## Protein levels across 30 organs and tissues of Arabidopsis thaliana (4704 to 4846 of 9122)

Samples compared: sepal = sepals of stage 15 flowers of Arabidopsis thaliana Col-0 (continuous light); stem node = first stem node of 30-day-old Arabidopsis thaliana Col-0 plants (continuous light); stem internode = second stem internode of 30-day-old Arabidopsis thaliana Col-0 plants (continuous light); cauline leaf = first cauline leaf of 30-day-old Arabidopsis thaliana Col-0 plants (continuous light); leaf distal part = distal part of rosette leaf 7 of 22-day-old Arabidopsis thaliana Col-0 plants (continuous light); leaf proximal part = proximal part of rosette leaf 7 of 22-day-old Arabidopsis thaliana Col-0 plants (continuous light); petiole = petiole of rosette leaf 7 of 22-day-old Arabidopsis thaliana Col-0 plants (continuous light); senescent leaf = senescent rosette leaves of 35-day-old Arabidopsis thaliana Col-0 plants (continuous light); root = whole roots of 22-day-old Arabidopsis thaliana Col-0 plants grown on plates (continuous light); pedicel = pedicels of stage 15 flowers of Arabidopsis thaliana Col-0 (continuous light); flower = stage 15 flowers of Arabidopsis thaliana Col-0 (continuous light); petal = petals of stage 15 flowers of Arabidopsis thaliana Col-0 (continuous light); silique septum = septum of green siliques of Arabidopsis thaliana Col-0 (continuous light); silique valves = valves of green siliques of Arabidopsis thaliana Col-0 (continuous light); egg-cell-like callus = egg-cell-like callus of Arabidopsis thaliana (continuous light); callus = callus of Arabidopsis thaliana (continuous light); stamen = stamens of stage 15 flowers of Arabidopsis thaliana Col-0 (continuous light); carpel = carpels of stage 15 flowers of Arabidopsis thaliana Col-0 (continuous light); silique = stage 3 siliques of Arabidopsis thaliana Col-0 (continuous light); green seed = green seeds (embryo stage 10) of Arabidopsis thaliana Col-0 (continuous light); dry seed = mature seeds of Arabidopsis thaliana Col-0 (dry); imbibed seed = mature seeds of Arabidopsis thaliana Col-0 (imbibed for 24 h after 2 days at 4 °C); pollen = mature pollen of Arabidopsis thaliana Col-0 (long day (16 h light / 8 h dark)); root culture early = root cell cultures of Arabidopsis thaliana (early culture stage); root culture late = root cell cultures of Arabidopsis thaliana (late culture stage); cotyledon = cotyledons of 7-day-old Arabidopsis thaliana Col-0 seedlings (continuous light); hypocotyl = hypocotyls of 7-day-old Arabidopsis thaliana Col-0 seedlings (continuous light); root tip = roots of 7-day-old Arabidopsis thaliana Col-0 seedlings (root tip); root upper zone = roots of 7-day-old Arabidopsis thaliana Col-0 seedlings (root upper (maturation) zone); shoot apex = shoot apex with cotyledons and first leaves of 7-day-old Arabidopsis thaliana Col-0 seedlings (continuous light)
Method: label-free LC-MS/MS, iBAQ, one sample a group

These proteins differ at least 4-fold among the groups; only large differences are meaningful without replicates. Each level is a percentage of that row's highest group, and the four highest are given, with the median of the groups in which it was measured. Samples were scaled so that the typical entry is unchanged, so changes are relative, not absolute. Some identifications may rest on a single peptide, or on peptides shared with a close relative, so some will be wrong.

{"gene name": "At1g50570", "protein name": "At1g50570", "levels": "callus (100), root culture early (86), root culture late (31), egg-cell-like callus (27), median of 29 (10)"}
{"gene name": "RH37", "protein name": "DEAD-box ATP-dependent RNA helicase 37", "levels": "pollen (100), imbibed seed (52), root culture early (49), leaf proximal part (44), median of 30 (31)"}
{"gene name": "FLA16", "protein name": "Fasciclin-like arabinogalactan protein 16", "levels": "silique septum (100), stem node (93), dry seed (73), stem internode (66), median of 29 (17)"}
{"gene name": "RRP41L", "protein name": "Exosome complex component RRP41-like", "levels": "root culture early (100), egg-cell-like callus (69), root culture late (61), callus (57), median of 30 (14)"}
{"gene name": "At2g32600", "protein name": "At2g32600/T26B15.16", "levels": "root culture late (100), callus (75), carpel (69), root culture early (66), median of 30 (26)"}
{"gene name": "At1g42440", "protein name": "At1g42440/F7F22_7", "levels": "root culture early (100), root culture late (42), egg-cell-like callus (25), root tip (23), median of 30 (6)"}
{"gene name": "AAE17", "protein name": "Probable acyl-activating enzyme 17, peroxisomal", "levels": "pollen (100), silique septum (84), imbibed seed (75), silique valves (71), median of 30 (26)"}
{"gene name": "URE", "protein name": "Urease", "levels": "senescent leaf (100), callus (50), cauline leaf (47), dry seed (36), median of 30 (11)"}
{"gene name": "GINS2", "protein name": "DNA replication complex GINS protein PSF2", "levels": "imbibed seed (100), root culture early (8), egg-cell-like callus (6), root tip (4), median of 26 (1)"}
{"gene name": "At2g15730", "protein name": "Uncharacterized protein At2g15730", "levels": "pollen (100), stamen (16), flower (4), petal (3), median of 30 (<1)"}
{"gene name": "UGGT", "protein name": "UDP-glucose:glycoprotein glucosyltransferase", "levels": "pollen (100), stamen (91), flower (74), petal (69), median of 30 (38)"}
{"gene name": "At1g64320", "protein name": "Myosin heavy chain-like protein", "levels": "pollen (100), stamen (7), green seed (1), petal (<1), median of 19 (<1)"}
{"gene name": "PPC6-1", "protein name": "Probable protein phosphatase 2C 33", "levels": "pollen (100), stamen (28), hypocotyl (17), flower (12), median of 30 (6)"}
{"gene name": "At1g77840", "protein name": "Probable eukaryotic translation initiation factor 5-2", "levels": "pollen (100), stamen (25), root tip (19), carpel (15), median of 30 (8)"}
{"gene name": "BGLU25", "protein name": "Probable inactive beta-glucosidase 25", "levels": "imbibed seed (100), dry seed (86), root culture early (80), root culture late (74), median of 30 (14)"}
{"gene name": "At4g28300", "protein name": "Formin-like protein (DUF1421)", "levels": "dry seed (100), imbibed seed (81), stamen (51), silique valves (50), median of 30 (33)"}
{"gene name": "At5g03250", "protein name": "BTB/POZ domain-containing protein At5g03250", "levels": "pollen (100), stamen (17), flower (3), petal (2), median of 18 (<1)"}
{"gene name": "At4g02370", "protein name": "AT4g02370 protein", "levels": "root culture late (100), root upper zone (99), root (99), petal (75), median of 25 (35)"}
{"gene name": "RGGA", "protein name": "RGG repeats nuclear RNA binding protein A", "levels": "dry seed (100), stem node (76), silique valves (68), imbibed seed (62), median of 30 (41)"}
{"gene name": "CYSTM8", "protein name": "Protein CYSTEINE-RICH TRANSMEMBRANE MODULE 8", "levels": "leaf distal part (100), petiole (95), cauline leaf (87), leaf proximal part (54), median of 22 (5)"}
{"gene name": "COBL4", "protein name": "COBRA-like protein 4", "levels": "stem internode (100), stem node (59), silique valves (10), silique septum (7), median of 17 (1)"}
{"gene name": "SRP14", "protein name": "Signal recognition particle 14 kDa protein", "levels": "pollen (100), imbibed seed (54), leaf distal part (31), silique septum (30), median of 30 (16)"}
{"gene name": "ABA2", "protein name": "Xanthoxin dehydrogenase", "levels": "dry seed (100), imbibed seed (91), silique septum (83), silique valves (82), median of 30 (41)"}
{"gene name": "At5g44550", "protein name": "CASP-like protein 1B1", "levels": "root (100), root upper zone (38), green seed (16), hypocotyl (15), median of 16 (3)"}
{"gene name": "At2g04650", "protein name": "Uncharacterized protein", "levels": "pollen (100), root upper zone (37), root (34), egg-cell-like callus (31), median of 30 (11)"}
{"gene name": "FKBP17-1", "protein name": "Peptidyl-prolyl cis-trans isomerase FKBP17-1, chloroplastic", "levels": "cotyledon (100), cauline leaf (53), shoot apex (49), leaf proximal part (40), median of 27 (3)"}
{"gene name": "NUCL2", "protein name": "Nucleolin 2", "levels": "leaf proximal part (100), cotyledon (99), leaf distal part (87), egg-cell-like callus (76), median of 30 (6)"}
{"gene name": "UGT90A1", "protein name": "UDP-glycosyltransferase 90A1", "levels": "imbibed seed (100), dry seed (79), stamen (27), flower (22), median of 30 (10)"}
{"gene name": "MPK15", "protein name": "Mitogen-activated protein kinase 15", "levels": "pollen (100), stamen (7), cauline leaf (6), cotyledon (5), median of 29 (3)"}
{"gene name": "At5g66470", "protein name": "GTPase ERA-like, chloroplastic", "levels": "cotyledon (100), shoot apex (98), leaf proximal part (72), leaf distal part (65), median of 30 (6)"}
{"gene name": "4CLL9", "protein name": "4-coumarate--CoA ligase-like 9", "levels": "stem node (100), leaf distal part (33), cauline leaf (30), leaf proximal part (29), median of 30 (16)"}
{"gene name": "At4g24090", "protein name": "Uncharacterized protein AT4g24090", "levels": "cotyledon (100), shoot apex (77), cauline leaf (44), leaf distal part (43), median of 28 (3)"}
{"gene name": "At4g21660", "protein name": "Spliceosome associated protein-like", "levels": "root culture late (100), root culture early (95), egg-cell-like callus (73), callus (72), median of 30 (40)"}
{"gene name": "DRP3A", "protein name": "Dynamin-related protein 3A", "levels": "pollen (100), root culture early (77), stamen (49), root tip (46), median of 30 (31)"}
{"gene name": "GSTU26", "protein name": "Glutathione S-transferase U26", "levels": "root tip (100), petal (58), root (45), root upper zone (30), median of 30 (5)"}
{"gene name": "At3g19950", "protein name": "E3 ubiquitin-protein ligase RING1-like", "levels": "pollen (100), root upper zone (47), root culture early (34), root tip (34), median of 30 (18)"}
{"gene name": "TYRAAT2", "protein name": "Arogenate dehydrogenase 2, chloroplastic", "levels": "cotyledon (100), pollen (87), leaf distal part (52), leaf proximal part (47), median of 30 (20)"}
{"gene name": "HMGB2", "protein name": "High mobility group B protein 2", "levels": "cauline leaf (100), stem internode (71), petiole (59), shoot apex (57), median of 29 (22)"}
{"gene name": "CYP40", "protein name": "Peptidyl-prolyl cis-trans isomerase CYP40", "levels": "root culture early (100), root upper zone (53), root tip (53), egg-cell-like callus (51), median of 30 (15)"}
{"gene name": "ILL2", "protein name": "IAA-amino acid hydrolase ILR1-like 2", "levels": "silique valves (100), silique septum (89), green seed (85), cauline leaf (50), median of 30 (23)"}
{"gene name": "rpoB", "protein name": "DNA-directed RNA polymerase subunit beta", "levels": "shoot apex (100), cotyledon (63), leaf distal part (51), leaf proximal part (50), median of 30 (7)"}
{"gene name": "At2g38180", "protein name": "GDSL esterase/lipase At2g38180", "levels": "root culture late (100), root culture early (45), green seed (38), root tip (17), median of 29 (5)"}
{"gene name": "At2g04690", "protein name": "Pyridoxamine 5'-phosphate oxidase family protein", "levels": "dry seed (100), senescent leaf (82), imbibed seed (69), cauline leaf (60), median of 30 (17)"}
{"gene name": "RBL2", "protein name": "RHOMBOID-like protein 2", "levels": "imbibed seed (100), dry seed (77), green seed (68), silique septum (50), median of 29 (14)"}
{"gene name": "AHA4", "protein name": "ATPase 4, plasma membrane-type", "levels": "pollen (100), green seed (62), silique septum (58), dry seed (51), median of 30 (4)"}
{"gene name": "TIN1", "protein name": "Protein TUNICAMYCIN INDUCED 1", "levels": "pollen (100), sepal (39), leaf proximal part (17), pedicel (13), median of 24 (<1)"}
{"gene name": "At5g03610", "protein name": "GDSL esterase/lipase At5g03610", "levels": "root culture early (100), dry seed (67), imbibed seed (60), root culture late (50), median of 30 (24)"}
{"gene name": "RPS17D", "protein name": "Small ribosomal subunit protein eS17w", "levels": "pollen (100), root tip (44), dry seed (42), pedicel (32), median of 27 (12)"}
{"gene name": "AAE2", "protein name": "Isovalerate--CoA ligase AAE2", "levels": "imbibed seed (100), dry seed (58), green seed (32), silique valves (16), median of 30 (5)"}
{"gene name": "GNL2", "protein name": "ARF guanine-nucleotide exchange factor GNL2", "levels": "pollen (100), stamen (14), flower (2), leaf distal part (2), median of 29 (<1)"}
{"gene name": "AT5G56020", "protein name": "", "levels": "pollen (100), imbibed seed (74), stamen (23), silique septum (22), median of 30 (16)"}
{"gene name": "At5g27560", "protein name": "DUF1995 domain protein, putative (DUF1995)", "levels": "cotyledon (100), leaf distal part (71), leaf proximal part (61), shoot apex (60), median of 28 (7)"}
{"gene name": "UBP1B", "protein name": "Oligouridylate-binding protein 1B", "levels": "root culture early (100), callus (66), shoot apex (58), leaf proximal part (56), median of 30 (35)"}
{"gene name": "AT5G40490", "protein name": "", "levels": "root culture early (100), root culture late (77), carpel (74), root upper zone (72), median of 30 (38)"}
{"gene name": "GID8", "protein name": "Protein GID8 homolog", "levels": "pollen (100), dry seed (79), egg-cell-like callus (42), imbibed seed (41), median of 30 (21)"}
{"gene name": "At3g01590", "protein name": "glucose-6-phosphate 1-epimerase", "levels": "pollen (100), root culture late (36), root culture early (31), stamen (22), median of 30 (14)"}
{"gene name": "At3g09925", "protein name": "Pollen Ole e 1 allergen and extensin family protein", "levels": "root tip (100), root upper zone (89), root (75), callus (47), median of 19 (2)"}
{"gene name": "RALFL13", "protein name": "Protein RALF-like 13", "levels": "pollen (100), stamen (1), silique (<1), root (<1)"}
{"gene name": "At3g62920", "protein name": "(thale cress) hypothetical protein", "levels": "imbibed seed (100), silique septum (21), dry seed (18), egg-cell-like callus (15), median of 29 (5)"}
{"gene name": "MDC12.19", "protein name": "Protein GET4", "levels": "pollen (100), egg-cell-like callus (24), imbibed seed (23), sepal (22), median of 30 (12)"}
{"gene name": "OVA4", "protein name": "Tryptophan--tRNA ligase, chloroplastic/mitochondrial", "levels": "cotyledon (100), cauline leaf (83), leaf proximal part (75), sepal (73), median of 30 (23)"}
{"gene name": "At4g23500", "protein name": "Pectin lyase-like superfamily protein", "levels": "imbibed seed (100), dry seed (78), sepal (56), green seed (53), median of 30 (14)"}
{"gene name": "XDH1", "protein name": "Xanthine dehydrogenase 1", "levels": "imbibed seed (100), dry seed (69), silique valves (62), senescent leaf (44), median of 30 (19)"}
{"gene name": "DRT100", "protein name": "DNA damage-repair/toleration protein DRT100", "levels": "hypocotyl (100), petiole (94), petal (73), shoot apex (69), median of 29 (40)"}
{"gene name": "BAM1", "protein name": "Beta-amylase 1, chloroplastic", "levels": "sepal (100), pollen (77), silique valves (72), cauline leaf (56), median of 30 (21)"}
{"gene name": "UBA2A", "protein name": "UBP1-associated protein 2A", "levels": "root culture early (100), callus (77), root culture late (65), egg-cell-like callus (60), median of 30 (32)"}
{"gene name": "RPS5B", "protein name": "Small ribosomal subunit protein uS7y", "levels": "pollen (100), dry seed (79), callus (45), root tip (35), median of 30 (21)"}
{"gene name": "NUP50A", "protein name": "Nuclear pore complex protein NUP50A", "levels": "callus (100), imbibed seed (86), root culture late (84), root culture early (83), median of 30 (42)"}
{"gene name": "PNC2", "protein name": "Peroxisomal adenine nucleotide carrier 2", "levels": "pollen (100), stamen (36), root culture early (24), root culture late (20), median of 29 (6)"}
{"gene name": "PMD1", "protein name": "Peroxisomal and mitochondrial division factor 1", "levels": "pollen (100), root culture early (65), root culture late (50), egg-cell-like callus (41), median of 30 (18)"}
{"gene name": "SCI1", "protein name": "Style cell-cycle inhibitor 1", "levels": "root tip (100), stem node (71), root culture late (44), root culture early (36), median of 30 (6)"}
{"gene name": "LFR", "protein name": "Armadillo repeat-containing protein LFR", "levels": "dry seed (100), egg-cell-like callus (51), root culture early (47), carpel (44), median of 30 (16)"}
{"gene name": "At2g38430", "protein name": "DUF7903 domain-containing protein", "levels": "egg-cell-like callus (100), root culture early (35), root culture late (30), callus (24), median of 29 (3)"}
{"gene name": "PME64", "protein name": "Probable pectinesterase/pectinesterase inhibitor 64", "levels": "pollen (100), green seed (27), stamen (24), dry seed (21), median of 30 (7)"}
{"gene name": "ATE1", "protein name": "", "levels": "dry seed (100), root culture late (76), imbibed seed (70), egg-cell-like callus (63), median of 30 (23)"}
{"gene name": "P4H6", "protein name": "Probable prolyl 4-hydroxylase 6", "levels": "pollen (100), stamen (6), flower (2), petal (<1), median of 15 (<1)"}
{"gene name": "TUBG1", "protein name": "Tubulin gamma-1 chain", "levels": "egg-cell-like callus (100), stem internode (79), pedicel (68), callus (66), median of 30 (46)"}
{"gene name": "AAO2", "protein name": "Indole-3-acetaldehyde oxidase", "levels": "cotyledon (100), hypocotyl (57), callus (37), shoot apex (35), median of 30 (6)"}
{"gene name": "PARP2", "protein name": "Poly [ADP-ribose] polymerase 2", "levels": "root culture late (100), root culture early (41), callus (7), carpel (5), median of 30 (1)"}
{"gene name": "At4g01883", "protein name": "Coenzyme Q-binding protein COQ10 START domain-containing protein", "levels": "cotyledon (100), cauline leaf (100), leaf distal part (68), shoot apex (51), median of 28 (5)"}
{"gene name": "BGLU46", "protein name": "Beta-glucosidase 46", "levels": "hypocotyl (100), callus (74), silique septum (62), root upper zone (36), median of 29 (10)"}
{"gene name": "CXE7", "protein name": "Probable carboxylesterase 7", "levels": "cotyledon (100), leaf distal part (94), cauline leaf (86), petiole (80), median of 27 (24)"}
{"gene name": "TTM1", "protein name": "Inorganic pyrophosphatase TTM1", "levels": "dry seed (100), imbibed seed (97), green seed (73), egg-cell-like callus (41), median of 30 (15)"}
{"gene name": "IPK2b", "protein name": "Inositol polyphosphate multikinase beta", "levels": "pollen (100), imbibed seed (77), silique septum (71), petiole (68), median of 30 (49)"}
{"gene name": "At1g55090", "protein name": "Glutamine-dependent NAD(+) synthetase", "levels": "imbibed seed (100), dry seed (63), silique valves (59), sepal (56), median of 30 (37)"}
{"gene name": "CYP21-1", "protein name": "Peptidyl-prolyl cis-trans isomerase CYP21-1", "levels": "pollen (100), root culture early (47), stamen (40), carpel (32), median of 30 (20)"}
{"gene name": "ATJ15", "protein name": "Chaperone protein dnaJ 15", "levels": "pollen (100), stem internode (47), stamen (44), stem node (40), median of 30 (23)"}
{"gene name": "CYP71B28", "protein name": "Cytochrome P450 71B28", "levels": "cauline leaf (100), senescent leaf (98), leaf proximal part (93), cotyledon (82), median of 30 (23)"}
{"gene name": "At5g06830", "protein name": "CDK5RAP3 protein homolog", "levels": "pollen (100), dry seed (73), imbibed seed (54), green seed (54), median of 30 (23)"}
{"gene name": "PUMP5", "protein name": "Mitochondrial uncoupling protein 5", "levels": "stamen (100), egg-cell-like callus (62), stem internode (53), senescent leaf (52), median of 30 (31)"}
{"gene name": "At5g23390", "protein name": "AT5g23390/T32G24_2", "levels": "pollen (100), stamen (24), cotyledon (20), root upper zone (20), median of 30 (12)"}
{"gene name": "sks13", "protein name": "", "levels": "pollen (100), carpel (27), stamen (21), flower (11), median of 14 (1)"}
{"gene name": "APR3", "protein name": "5'-adenylylsulfate reductase 3, chloroplastic", "levels": "cotyledon (100), leaf distal part (87), hypocotyl (80), shoot apex (73), median of 30 (15)"}
{"gene name": "At5g16730", "protein name": "WEB family protein At5g16730, chloroplastic", "levels": "stem internode (100), stem node (80), pedicel (56), root tip (54), median of 30 (22)"}
{"gene name": "NDC1", "protein name": "Alternative NAD(P)H-ubiquinone oxidoreductase C1, chloroplastic/mitochondrial", "levels": "cauline leaf (100), cotyledon (99), silique valves (97), senescent leaf (93), median of 30 (28)"}
{"gene name": "GOS12", "protein name": "Golgi SNAP receptor complex member 1-2", "levels": "pollen (100), dry seed (40), pedicel (25), green seed (24), median of 30 (16)"}
{"gene name": "XXT5", "protein name": "Probable xyloglucan 6-xylosyltransferase 5", "levels": "pollen (100), petiole (38), pedicel (37), root tip (35), median of 30 (16)"}
{"gene name": "At5g10460", "protein name": "At5g10460", "levels": "cauline leaf (100), senescent leaf (73), root culture late (68), root culture early (67), median of 30 (39)"}
{"gene name": "GIF2", "protein name": "GRF1-interacting factor 2", "levels": "carpel (100), flower (57), silique (49), silique septum (47), median of 28 (19)"}
{"gene name": "At2g43580", "protein name": "Endochitinase At2g43580", "levels": "senescent leaf (100), stem node (43), dry seed (30), imbibed seed (19), median of 13 (2)"}
{"gene name": "APUM5", "protein name": "Pumilio homolog 5", "levels": "imbibed seed (100), dry seed (92), root culture late (43), callus (39), median of 30 (10)"}
{"gene name": "KEA2", "protein name": "K(+) efflux antiporter 2, chloroplastic", "levels": "cotyledon (100), green seed (68), leaf proximal part (68), shoot apex (61), median of 30 (32)"}
{"gene name": "At4g11790", "protein name": "Uncharacterized protein AT4g11790", "levels": "root culture early (100), callus (62), egg-cell-like callus (59), root culture late (59), median of 30 (27)"}
{"gene name": "At3g60440", "protein name": "Phosphoglycerate mutase family protein", "levels": "leaf proximal part (100), cotyledon (76), petiole (67), cauline leaf (67), median of 30 (24)"}
{"gene name": "SUC2", "protein name": "Sucrose transport protein SUC2", "levels": "silique septum (100), sepal (100), silique valves (84), cotyledon (73), median of 30 (23)"}
{"gene name": "At3g46630", "protein name": "Uncharacterized protein", "levels": "cotyledon (100), leaf proximal part (63), shoot apex (61), cauline leaf (59), median of 29 (7)"}
{"gene name": "ABCG28", "protein name": "ABC transporter G family member 28", "levels": "pollen (100), stamen (17), flower (3), petal (2), median of 28 (<1)"}
{"gene name": "At1g09150", "protein name": "(thale cress) hypothetical protein", "levels": "root culture early (100), egg-cell-like callus (95), root culture late (76), silique (61), median of 30 (34)"}
{"gene name": "AAP5", "protein name": "Amino acid permease 5", "levels": "pollen (100), stamen (32), petal (13), sepal (13), median of 27 (3)"}
{"gene name": "CIP7", "protein name": "COP1-interacting protein 7", "levels": "stem internode (100), stem node (99), petal (18), pedicel (17), median of 30 (8)"}
{"gene name": "TRN1", "protein name": "Transportin-1", "levels": "cauline leaf (100), egg-cell-like callus (100), petiole (93), pollen (89), median of 30 (65)"}
{"gene name": "At1g80540", "protein name": "Envelope glycoprotein B", "levels": "pollen (100), stamen (15), green seed (7), carpel (5), median of 20 (<1)"}
{"gene name": "PRMT13", "protein name": "Probable histone-arginine methyltransferase 1.3", "levels": "egg-cell-like callus (100), root culture early (99), callus (85), root upper zone (65), median of 30 (43)"}
{"gene name": "At4g39680", "protein name": "SAP domain-containing protein", "levels": "imbibed seed (100), callus (99), root culture early (97), root culture late (95), median of 30 (37)"}
{"gene name": "GT-2", "protein name": "Trihelix transcription factor GT-2", "levels": "petal (100), stamen (39), sepal (26), cotyledon (25), median of 30 (9)"}
{"gene name": "FOLD1", "protein name": "Bifunctional protein FolD 1, mitochondrial", "levels": "silique septum (100), senescent leaf (60), leaf proximal part (52), imbibed seed (51), median of 30 (29)"}
{"gene name": "At5g48020", "protein name": "2-oxoglutarate (2OG) and Fe(II)-dependent oxygenase superfamily protein", "levels": "senescent leaf (100), silique septum (100), petal (81), sepal (76), median of 30 (52)"}
{"gene name": "TENA_E", "protein name": "Bifunctional TENA-E protein", "levels": "dry seed (100), imbibed seed (95), egg-cell-like callus (41), senescent leaf (29), median of 30 (6)"}
{"gene name": "PIRL6", "protein name": "Plant intracellular Ras-group-related LRR protein 6", "levels": "pollen (100), stamen (28), root tip (14), root upper zone (13), median of 24 (2)"}
{"gene name": "RBSK", "protein name": "Ribokinase", "levels": "senescent leaf (100), pollen (85), silique valves (81), stamen (79), median of 30 (42)"}
{"gene name": "At2g28430", "protein name": "At2g28430/T1B3.5", "levels": "pollen (100), egg-cell-like callus (41), sepal (39), callus (39), median of 30 (23)"}
{"gene name": "RAD23A", "protein name": "Probable ubiquitin receptor RAD23a", "levels": "root culture early (100), pollen (92), root upper zone (80), root tip (80), median of 30 (33)"}
{"gene name": "At5g64430", "protein name": "At5g64430", "levels": "dry seed (100), senescent leaf (97), imbibed seed (90), stem node (67), median of 30 (37)"}
{"gene name": "AT5G38720", "protein name": "", "levels": "root culture early (100), root culture late (34), root upper zone (26), root tip (23), median of 30 (2)"}
{"gene name": "AT4G09467", "protein name": "", "levels": "carpel (100), silique (56), silique septum (37), flower (34), median of 9 (5)"}
{"gene name": "At3g15680", "protein name": "At3g15680", "levels": "silique (100), carpel (77), petiole (56), flower (54), median of 28 (17)"}
{"gene name": "At1g27300", "protein name": "F17L21.9", "levels": "dry seed (100), imbibed seed (38), green seed (16), silique valves (13), median of 26 (3)"}
{"gene name": "OTU1", "protein name": "OVARIAN TUMOR DOMAIN-containing deubiquitinating enzyme 1", "levels": "pollen (100), egg-cell-like callus (40), senescent leaf (32), stem internode (30), median of 30 (17)"}
{"gene name": "FLN1", "protein name": "Fructokinase-like 1, chloroplastic", "levels": "shoot apex (100), leaf proximal part (61), cotyledon (61), pedicel (59), median of 30 (8)"}
{"gene name": "At3g26960", "protein name": "Pollen Ole e 1 allergen and extensin family protein", "levels": "petal (100), silique valves (30), petiole (29), stamen (28), median of 29 (6)"}
{"gene name": "AGC1-7", "protein name": "Serine/threonine-protein kinase AGC1-7", "levels": "pollen (100), stamen (7), flower (2), root upper zone (2), median of 14 (<1)"}
{"gene name": "At1g21660", "protein name": "AT1G21660 protein", "levels": "pollen (100), dry seed (22), root tip (20), stamen (18), median of 30 (9)"}
{"gene name": "At4g33500", "protein name": "Probable protein phosphatase 2C 62", "levels": "cauline leaf (100), silique valves (75), senescent leaf (69), leaf proximal part (66), median of 30 (17)"}
{"gene name": "At1g16790", "protein name": "At1g16790", "levels": "green seed (100), pollen (58), sepal (58), cauline leaf (56), median of 30 (33)"}
{"gene name": "At2g03820", "protein name": "60S ribosomal export protein NMD3", "levels": "root culture early (100), root tip (57), root upper zone (56), callus (56), median of 30 (29)"}
{"gene name": "ASA1", "protein name": "Anthranilate synthase alpha subunit 1, chloroplastic", "levels": "callus (100), petiole (93), root culture late (77), senescent leaf (71), median of 30 (39)"}
{"gene name": "DRMH2", "protein name": "Dormancy-associated protein homolog 2", "levels": "pollen (100), stamen (14), flower (9), root tip (5), median of 10 (2)"}
{"gene name": "FXG1", "protein name": "Alpha-L-fucosidase 3", "levels": "sepal (100), silique valves (95), dry seed (93), pedicel (83), median of 29 (37)"}
{"gene name": "At3g03330", "protein name": "AT3g03330/T21P5_25", "levels": "imbibed seed (100), dry seed (92), green seed (79), leaf proximal part (36), median of 30 (21)"}
{"gene name": "FKBP16-1", "protein name": "Peptidyl-prolyl cis-trans isomerase FKBP16-1, chloroplastic", "levels": "cotyledon (100), cauline leaf (91), leaf distal part (84), leaf proximal part (74), median of 30 (12)"}
{"gene name": "TIM17-2", "protein name": "Mitochondrial import inner membrane translocase subunit TIM17-2", "levels": "root culture early (100), root tip (99), egg-cell-like callus (70), callus (69), median of 30 (37)"}
{"gene name": "FLA5", "protein name": "Fasciclin-like arabinogalactan protein 5", "levels": "green seed (100), pollen (57), dry seed (54), stamen (11), median of 20 (<1)"}
{"gene name": "At1g14640", "protein name": "SWAP (Suppressor-of-White-APricot)/surp domain-containing protein", "levels": "cauline leaf (100), petiole (82), silique valves (59), stem internode (55), median of 24 (2)"}